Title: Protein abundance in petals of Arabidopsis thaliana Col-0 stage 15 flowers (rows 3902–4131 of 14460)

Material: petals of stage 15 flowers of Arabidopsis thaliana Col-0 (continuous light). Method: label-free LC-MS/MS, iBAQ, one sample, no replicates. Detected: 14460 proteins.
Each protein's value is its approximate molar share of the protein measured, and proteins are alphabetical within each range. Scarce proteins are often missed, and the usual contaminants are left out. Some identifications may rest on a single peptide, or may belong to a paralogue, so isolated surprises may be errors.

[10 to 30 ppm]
gene_name	name
ABCG12	ABC transporter G family member 12
ABCI8	Iron-sulfur cluster assembly SufBD family protein ABCI8, chloroplastic
ACCT1	Acetyl-CoA acetyltransferase 1
AKR4C11	Aldo-keto reductase family 4 member C11
AOX4	Ubiquinol oxidase 4, chloroplastic/chromoplastic
ARAC10	Rac-like GTP-binding protein ARAC10
At1g01080	RNA-binding (RRM/RBD/RNP motifs) family protein
At1g06260	Cysteine proteinases superfamily protein
At1g07645	DSI-1VOC
At1g15470	Serine-threonine kinase receptor-associated protein
At1g20970	Calponin-like domain protein
At1g21350	At1g21350
At1g22800	Putative methyltransferase At1g22800, mitochondrial
At1g23750	F5O8.30 protein
At1g26300	BSD domain-containing protein
At1g33680	KH domain-containing protein
AT1G34220	
At1g53400	AT1G53400 protein
At1g56000	FAD/NAD(P)-binding oxidoreductase family protein
At1g59600	ZCW7
At1g65900	Plant/protein
At1g66530	Arginine--tRNA ligase, cytoplasmic
At1g78140	Uncharacterized methyltransferase At1g78140, chloroplastic
At2g01630	Glucan endo-1,3-beta-glucosidase 3
At2g16460	Uncharacterized protein
At2g20330	At2g20330/F11A3.12
At2g20940	DUF1279 domain-containing protein
At2g24280	Alpha/beta-Hydrolases superfamily protein
At2g25800	(thale cress) hypothetical protein
At2g30695	peptidylprolyl isomerase
At2g39750	Probable methyltransferase PMT11
At2g40980	At2g40980
At2g47060	Probable receptor-like protein kinase At2g47060
At3g04500	(thale cress) hypothetical protein
At3g05100	Methyltransferase type 12 domain-containing protein
At3g07568	(thale cress) hypothetical protein
At3g07570	Cytochrome b561 and DOMON domain-containing protein At3g07570
At3g10250	Histidine-tRNA ligase
At3g13160	Small ribosomal subunit protein mS79 (rPPR3b)
At3g15610	Serine-threonine kinase receptor-associated protein
At3g15710	signal peptidase I
At3g15750	Essential protein Yae1, N-terminal
At3g16760	At3g16760
At3g17900	AT3g17900/MEB5_12
At3g18270	Dipeptide epimerase
At3g19310	MAP3K protein kinase-like protein
At3g22520	DUF7081 domain-containing protein
AT3G23700	
At3g26560	Probable pre-mRNA-splicing factor ATP-dependent RNA helicase DEAH5
At3g28770	Transmembrane protein, putative (DUF1216)
At3g32930	6,7-dimethyl-8-ribityllumazine synthase
At3g43540	Initiation factor 4F subunit (DUF1350)
At3g51140	DnaJ (DUF3353)
AT3G51610	
At3g53560	Uncharacterized protein
AT3G56430	
At3g59650	Large ribosomal subunit protein mL43
AT3G59820	
At3g62010	Metal ion-binding protein
At4g01130	GDSL esterase/lipase At4g01130
At4g09040	Uncharacterized protein AT4g09040
At4g14100	Uncharacterized protein At4g14100
At4g15545	Uncharacterized protein At4g15545
At4g18810	NAD(P)-binding Rossmann-fold superfamily protein
At4g18930	Cyclic phosphodiesterase
At4g20330	Transcription initiation factor IIE subunit beta
AT4G22720	
At4g23885	Uncharacterized protein
At4g25680	PPPDE domain-containing protein
At4g25780	SCP domain-containing protein
At4g33625	At4g33625
At4g33760	Aspartate--tRNA ligase, chloroplastic/mitochondrial
At4g38150	Pentatricopeptide repeat-containing protein At4g38150
At4g38370	Phosphoglycerate mutase family protein
At4g39820	Uncharacterized protein At4g39820
At5g02740	Uncharacterized protein At5g02740
At5g05200	Uncharacterized aarF domain-containing protein kinase At5g05200, chloroplastic
At5g08180	H/ACA ribonucleoprotein complex subunit 2-like protein
At5g09880	Splicing factor-like protein
At5g11580	Regulator of chromosome condensation (RCC1) family protein
At5g14680	Adenine nucleotide alpha hydrolases-like superfamily protein
AT5G16280	
AT5G17440	
At5g18200	ADP-glucose phosphorylase
At5g24260	At5g24260
At5g25940	Nodulin-like protein
AT5G42150	
At5g44730	(thale cress) hypothetical protein
At5g45160	Protein ROOT HAIR DEFECTIVE 3 homolog 2
At5g47190	Large ribosomal subunit protein bL19cy
AT5G48650	
At5g53180	Polypyrimidine tract-binding protein homolog 2
At5g55610	Isopentenyl-diphosphate delta-isomerase
At5g56900	Zinc finger CCCH domain-containing protein 64
At5g64160	(thale cress) hypothetical protein
At5g65840	Thioredoxin superfamily protein
BAG1	BAG family molecular chaperone regulator 8, chloroplastic
BAK1	BRASSINOSTEROID INSENSITIVE 1-associated receptor kinase 1
BGAL2	Beta-galactosidase 2
BHLH80	Transcription factor bHLH80
BHP	Serine/threonine-protein kinase 12
BOLA1	Protein BOLA1, chloroplastic
BUB3.1	Mitotic checkpoint protein BUB3.1
CAD7	Cinnamyl alcohol dehydrogenase 7
CAR8	Protein C2-DOMAIN ABA-RELATED 8
CBSCBSPB4	
CHR11	ISWI chromatin-remodeling complex ATPase CHR11
CLPS3	Protein CLP1 homolog
CPK10	Calcium-dependent protein kinase 10
CRRSP18	Cysteine-rich repeat secretory protein 18
CRRSP61	Putative cysteine-rich repeat secretory protein 61
CRTISO	Prolycopene isomerase, chloroplastic
CRYD	Cryptochrome DASH, chloroplastic/mitochondrial
CYP21-1	Peptidyl-prolyl cis-trans isomerase CYP21-1
CYP97C1	Carotene epsilon-monooxygenase, chloroplastic
DABB1	Stress-response A/B barrel domain-containing protein DABB1
DER2.1	Derlin-2.1
EGY2	Probable zinc metalloprotease EGY2, chloroplastic
ERDJ2B	DnaJ protein ERDJ2B
ERF1-3	Eukaryotic peptide chain release factor subunit 1-3
ESP1	
EXPB5	Expansin-B5
FIM5	Fimbrin-5
FLAP1	FLUCTUATING-LIGHT-ACCLIMATION protein 1, chloroplastic
FREE1	Protein FREE1
FY	Flowering time control protein FY
G6PD2	Glucose-6-phosphate 1-dehydrogenase 2, chloroplastic
GC1	Epimerase family protein SDR39U1 homolog, chloroplastic
GC5	Golgin candidate 5
GGPPS1	Heterodimeric geranylgeranyl pyrophosphate synthase large subunit 1, chloroplastic
GPAT8	Probable glycerol-3-phosphate acyltransferase 8
HISN1A	ATP phosphoribosyltransferase 1, chloroplastic
HOS15	WD40 repeat-containing protein HOS15
HSP70-4	Heat shock 70 kDa protein 4
ILL1	IAA-amino acid hydrolase ILR1-like 1
IMP1B	Mitochondrial ATP-independent inner membrane protease subunit 2
INVE	Alkaline/neutral invertase E, chloroplastic
IQD28	Protein IQ-DOMAIN 28
ISPE	4-diphosphocytidyl-2-C-methyl-D-erythritol kinase, chloroplastic
KINB2	SNF1-related protein kinase regulatory subunit beta-2
LA1	La protein 1
LCMT1	Leucine carboxyl methyltransferase 1 homolog
LCR25	Defensin-like protein 159
LLP	Lectin-like protein
LON2	Lon protease homolog 2, peroxisomal
LPR2	Multicopper oxidase LPR2
LSM6A	Sm-like protein LSM6A
LUP1	Lupeol synthase 1
LWD1	WD repeat-containing protein LWD1
MANP	Putative mannan endo-1,4-beta-mannosidase P
MAP65-2	65-kDa microtubule-associated protein 2
MES17	Methylesterase 17
MitHPPK/DHPS	Folate synthesis bifunctional protein, mitochondrial
ML2	Protein MEI2-like 2
MNS1	Mannosyl-oligosaccharide 1,2-alpha-mannosidase MNS1
MOR1	Protein MOR1
MSRB1	Peptide methionine sulfoxide reductase B1, chloroplastic
MUB1	Membrane-anchored ubiquitin-fold protein 1
NAC019	NAC domain-containing protein 19
NFD5	Small ribosomal subunit protein mS77 (rPPR2)
NPF6.4	Protein NRT1/ PTR FAMILY 6.4
NQR	NADPH:quinone oxidoreductase
NRPB8A	DNA-directed RNA polymerases II and V subunit 8A
NUDT14	Nudix hydrolase 14, chloroplastic
NUDT15	Nudix hydrolase 15, mitochondrial
OPT3	Oligopeptide transporter 3
OXA1L	Mitochondrial inner membrane protein OXA1-like
PAB3	Polyadenylate-binding protein 3
PAE5	Pectin acetylesterase 5
PAP8	Probable plastid-lipid-associated protein 8, chloroplastic
PATL5	Patellin-5
PDIL5-3	Protein disulfide-isomerase 5-3
PDPK1	3-phosphoinositide-dependent protein kinase 1
PDX2	Probable pyridoxal 5'-phosphate synthase subunit PDX2
PEP	RNA-binding KH domain-containing protein PEPPER
PHYB	Phytochrome B
PLA2-ALPHA	Phospholipase A2-alpha
PLT5	Polyol transporter 5
PMD1	Peroxisomal and mitochondrial division factor 1
PMEI1	Pectinesterase inhibitor 1
POT3	Potassium transporter 3
PPCS1	Phosphopantothenate--cysteine ligase 1
PPD6	PsbP domain-containing protein 6, chloroplastic
PTAC5	Protein disulfide isomerase pTAC5, chloroplastic
PUX1	Plant UBX domain-containing protein 1
PYM	Partner of Y14 and mago
RABA5A	Ras-related protein RABA5a
RABA5B	Ras-related protein RABA5b
RABD1	Ras-related protein RABD1
RAD23B	Ubiquitin receptor RAD23b
RAF24	RAF-like serine/threonine-protein kinase 24
RANBPM	Ran-binding protein M homolog
RGLG2	E3 ubiquitin-protein ligase RGLG2
RGLG4	E3 ubiquitin-protein ligase RGLG4
RH14	DEAD-box ATP-dependent RNA helicase 14
RPL17	Large ribosomal subunit protein bL17c
RPL18AC	Large ribosomal subunit protein eL20x
RPS10	Small ribosomal subunit protein uS10m
RSZ22A	Serine/arginine-rich splicing factor RSZ22A
SARD4	Protein SAR DEFICIENT 4
SAT3	Serine acetyltransferase 3, mitochondrial
SBT2.1	Subtilisin-like protease SBT2.1
SBT2.6	Subtilisin-like protease SBT2.6
SCD1	DENN domain and WD repeat-containing protein SCD1
SCPL27	Serine carboxypeptidase-like 27
SLP2	Shewanella-like protein phosphatase 2
SPP3B	Probable sucrose-phosphatase 3b
SR30	Serine/arginine-rich splicing factor SR30
SRF6	Protein STRUBBELIG-RECEPTOR FAMILY 6
STP4	Sugar transport protein 4
SYP51	Syntaxin-51
THY-1	Bifunctional dihydrofolate reductase-thymidylate synthase 1
TIC214	Protein TIC 214
TPR1	Topless-related protein 1
TRB3	Telomere repeat-binding factor 3
TRPA1	Tryptophan synthase alpha chain
UBP24	Ubiquitin carboxyl-terminal hydrolase 24
UGT73B2	UDP-glucosyl transferase 73B2
UGT73C5	UDP-glycosyltransferase 73C5
UGT86A2	UDP-glycosyltransferase 86A2
UMK2	Probable UMP-CMP kinase 2
VHA-E3	V-type proton ATPase subunit E3
VPS35A	Vacuolar protein sorting-associated protein 35A
VTI11	Vesicle transport v-SNARE 11
WDR26	WD repeat-containing protein 26 homolog
WHY3	Single-stranded DNA-binding protein WHY3, chloroplastic
XRN3	5'-3' exoribonuclease 3
XXT1	Xyloglucan 6-xylosyltransferase 1
YCF37	
ZEU1	Thymidylate kinase